# Pro-Leu

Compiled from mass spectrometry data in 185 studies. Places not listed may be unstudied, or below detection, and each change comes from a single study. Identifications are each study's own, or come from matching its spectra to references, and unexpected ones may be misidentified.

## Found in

• feces (Mus musculus) — 14 studies
• feces (Homo sapiens) — 12 studies
• blood serum (Homo sapiens) — 7 studies
• blood serum (Mus musculus) — 6 studies
• liver (Mus musculus) — 5 studies
• colon contents (Mus musculus) — 4 studies
• rumen fluid (Bos taurus) — 3 studies
• cecal contents (Gallus gallus) — 3 studies
• blood plasma (Bos taurus) — 2 studies
• intestinal contents (Cyprinus carpio) — 2 studies
• liver (Eleutheronema tetradactylum) — 2 studies
• saliva (Homo sapiens) — 2 studies
• urine (Homo sapiens) — 2 studies
• blood plasma (Homo sapiens) — 2 studies
• intestinal contents (Larimichthys crocea) — 2 studies
• cecal contents (Mus musculus) — 2 studies
• intestinal contents (Mus musculus) — 2 studies
• heart (Mus musculus) — 2 studies
• liver (Oncorhynchus mykiss) — 2 studies
• cecal contents (Rattus norvegicus) — 2 studies
• liver (Rattus norvegicus) — 2 studies
• cultured cells (Staphylococcus aureus) — 2 studies
• salivary gland (Aedes aegypti) — 1 study
• skin (Ahaetulla prasina) — 1 study
• feces (Andrias davidianus) — 1 study
• hindgut (Apis mellifera) — 1 study
• mycelium (Aspergillus fumigatus) — 1 study
• leaf (Avena sativa) — 1 study
• coelomic fluid (Azumapecten farreri) — 1 study
• cultured cells (Bacteria) — 1 study
• brain (Bombus terrestris) — 1 study
• midgut (Bombyx mori) — 1 study
• rumen fluid (Bos grunniens) — 1 study
• milk (Bos grunniens) — 1 study
• blood serum (Bos taurus) — 1 study
• MDBK cells (Bos taurus) — 1 study
• jejunal contents (Bos taurus) — 1 study
• feces (Bos taurus) — 1 study
• colostrum (Bos taurus) — 1 study
• milk (Bubalus bubalis) — 1 study
• milk (Camelus bactrianus) — 1 study
• semen (Capra hircus) — 1 study
• skeletal muscle (Capra hircus) — 1 study
• rumen fluid (Capra hircus) — 1 study
• milk (Capra hircus) — 1 study
• feces (Capra hircus) — 1 study
• shoot apical meristem (Carica papaya) — 1 study
• feces (Cervus elaphus) — 1 study
• leaf (Chimonobambusa quadrangularis) — 1 study
• cultured cells (Chlorella) — 1 study
• cultured cells (Chlorella sp.) — 1 study
• hindgut (Cyprinus carpio) — 1 study
• hindgut (Cyprinus carpio with Aeromonas hydrophila) — 1 study
• larva (Danio rerio) — 1 study
• mycelium (Diaporthe nobilis with Bacillus velezensis) — 1 study
• head (Drosophila melanogaster) — 1 study
• milk (Equus asinus) — 1 study
• cultured cells (Escherichia coli) — 1 study
• blood plasma (Gallus gallus) — 1 study
• blood plasma (Gallus gallus with Mycoplasma synoviae) — 1 study
• cecum (Gallus gallus) — 1 study
• liver (Gallus gallus) — 1 study
• subcutaneous adipose tissue (Gallus gallus domesticus) — 1 study
• leaf (Ginkgo biloba) — 1 study
• fermented soybean (Glycine max) — 1 study
• cultured cells (Hannaella zeae) — 1 study
• liver (Homo sapiens) — 1 study
• HONE-1 cells (Homo sapiens) — 1 study
• HL-60 cells (Homo sapiens) — 1 study
• myometrium (Homo sapiens) — 1 study
• carotid atherosclerotic plaque (Homo sapiens) — 1 study
• left atrial appendage (Homo sapiens) — 1 study
• A549 cells (Homo sapiens) — 1 study
• A549 cells (Homo sapiens with Alphainfluenzavirus influenzae) — 1 study
• AGS cells (Homo sapiens with Helicobacter pylori) — 1 study
• AGS cells (Homo sapiens with Helicobacter pylori with Latilactobacillus sakei) — 1 study
• AGS cells (Homo sapiens) — 1 study
• milk (Homo sapiens) — 1 study
• colorectum (Homo sapiens) — 1 study
• leaf (Kandelia obovata) — 1 study
• cultured cells (Komagataella phaffii) — 1 study
• bud (Lycium barbarum) — 1 study
• intestinal contents (Micropterus salmoides) — 1 study
• tumor-associated macrophages (Mus musculus) — 1 study
• feces (Mus musculus with Rhizopus microsporus) — 1 study
• hepatocellular carcinoma (Mus musculus) — 1 study
• jejunum (Mus musculus) — 1 study
• BV-2 cells (Mus musculus) — 1 study
• 4T1 tumor (Mus musculus) — 1 study
• colon (Mus musculus) — 1 study
• blood plasma (Mus musculus) — 1 study
• brain (Mus musculus) — 1 study
• colorectal tumor (Mus musculus) — 1 study
• subcutaneous adipose tissue (Mus musculus) — 1 study
• intestinal contents (Mus musculus with Escherichia coli) — 1 study
• RAW264.7 cells (Mus musculus) — 1 study
• bone marrow stromal cells (Mus musculus) — 1 study
• root (Nicotiana tabacum) — 1 study
• rumen fluid (Ovis aries) — 1 study
• feces (Ovis aries) — 1 study
• longissimus dorsi muscle (Ovis aries) — 1 study
• milk (Ovis aries) — 1 study
• root (Paeonia lactiflora) — 1 study
• root (Peucedanum praeruptorum) — 1 study
• stem (Peucedanum praeruptorum) — 1 study
• leaf (Peucedanum praeruptorum) — 1 study
• flower (Peucedanum praeruptorum) — 1 study
• fruit (Peucedanum praeruptorum) — 1 study
• flower (Piper sarmentosum) — 1 study
• fruit (Piper sarmentosum) — 1 study
• root (Piper sarmentosum) — 1 study
• stem (Piper sarmentosum) — 1 study
• leaf (Populus deltoides) — 1 study
• phloem (Populus deltoides) — 1 study
• cultured cells (Proteus mirabilis) — 1 study
• root (Prunus mume with Prunus persica) — 1 study
• root (Prunus mume) — 1 study
• cultured cells (Pseudomonas umsongensis) — 1 study
• colon (Rattus norvegicus) — 1 study
• blood serum (Rattus norvegicus) — 1 study
• intestine (Seriola dumerili) — 1 study
• intestinal contents (Siniperca chuatsi) — 1 study
• leaf (Solanum tuberosum) — 1 study
• root (Sorghum bicolor) — 1 study
• cultured cells (Streptomyces virginiae) — 1 study
• oocytes (Sus scrofa) — 1 study
• blood plasma (Sus scrofa) — 1 study
• cervix (Sus scrofa) — 1 study
• colon contents (Sus scrofa) — 1 study
• milk (Sus scrofa) — 1 study
• blood serum (Sus scrofa) — 1 study
• fruiting body (Tremella fuciformis) — 1 study
• mycelium (Verticillium dahliae) — 1 study
• leaf (Zea mays) — 1 study
• pasture forage (microbial community) — 1 study
• soil (microbial community with Glycine max) — 1 study
• enrichment culture (microbial community) — 1 study
• anammox biofilm (microbial community) — 1 study
• anaerobic microcosm (microbial community) — 1 study
• plastisphere (microbial community) — 1 study
• fermented soybean (microbial community with Glycine max) — 1 study
• hindgut (microbial community with Bombus terrestris) — 1 study

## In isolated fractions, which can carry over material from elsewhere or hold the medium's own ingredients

• cultured cells, culture medium (Bacillus subtilis) — 1 study
• cultured cells, culture medium (Enterococcus faecium) — 1 study
• root, root exudates (Glycine max) — 1 study
• PANC-1 cells, culture medium (Homo sapiens) — 1 study
• cultured cells, culture medium (Lacticaseibacillus rhamnosus) — 1 study
• cultured cells, outer membrane vesicles (Lactococcus lactis) — 1 study
• cultured cells, culture medium (Limosilactobacillus fermentum) — 1 study
• root, root exudates (Musa acuminata) — 1 study
• cultured cells, culture medium (Saccharomyces cerevisiae) — 1 study
• gut microbiome culture, culture medium (microbial community) — 1 study

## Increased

• chronic kidney disease vs healthy, in human serum: 4.6-fold (n=9)
• critical vs asymptomatic COVID-19, in serum of adult COVID-19 patients without major comorbidities: 4.6-fold (n=5)
• fatal vs asymptomatic COVID-19, in serum of adult COVID-19 patients without major comorbidities: 5.5-fold (n=16)
• LPS+OVA airway inflammation vs PBS control, females, in caecal contents of juvenile BALB/c mice: 1.9-fold (n=5)
• uric acid (6400 µmol/L, 48 h) vs MRS medium alone, in conditioned MRS medium of Lacticaseibacillus rhamnosus M2b cultures: 1.8-fold (n=6)
• 50 vs 30 days after pollination, in embryos of developing Juglans mandshurica fruit: 7.7-fold (n=3)
• PVC vs corn straw as sole carbon source, in bacterial pellets of a PVC-degrading consortium enriched from plateau pika gut microbiota: 4.2-fold (n=6)
• day 5 pre-fermentation vs day 0 steamed beans, in black soybeans during Sojae Semen Praeparatum fermentation: 6.4-fold (n=3)
• dietary Cetobacterium somerae LY-01 vs none, both on a high-fat diet, in intestinal contents of largemouth bass (Micropterus salmoides): 4.4-fold (n=6)
• tetracycline vs saline, in liver of male ICR mice: 1.9-fold (n=7)

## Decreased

• Huaganjian extract 1.0 g/kg (2 weeks) vs water, both on a 0.1% DDC diet, in blood serum of male C57BL/6J mice with DDC diet-induced cholestatic liver fibrosis: 1.8-fold (n=6)
• broth after Fusobacterium mortiferum growth vs uninoculated broth, in brain heart infusion broth culture medium of Fusobacterium mortiferum ATCC 25557: 2.4-fold (n=4)
• pvdA deletion vs wild type, both grown with 2.0 mg/L cadmium, in cells of Pseudomonas umsongensis strain CR14: 2.5-fold (n=6)
• β-eudesmol (0.5x MIC, 2 h) vs DMSO vehicle, in Staphylococcus aureus ATCC 13565 cells grown in tryptic soy broth to mid-exponential phase: 2.1-fold (n=3)
• 70 vs 30 days after pollination, in embryos of developing Juglans mandshurica fruit: 1.5-fold (n=3)
• 90 vs 30 days after pollination, in embryos of developing Juglans mandshurica fruit: 3.7-fold (n=3)
• high-fat diet vs control diet, in intestinal contents of largemouth bass (Micropterus salmoides): 2.2-fold (n=6)

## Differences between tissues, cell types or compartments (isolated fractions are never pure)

• root vs leaf, vegetative stage, in Peucedanum praeruptorum: 2.9-fold higher (n=3)
• stem vs leaf, vegetative stage, in Peucedanum praeruptorum: 4-fold higher (n=3)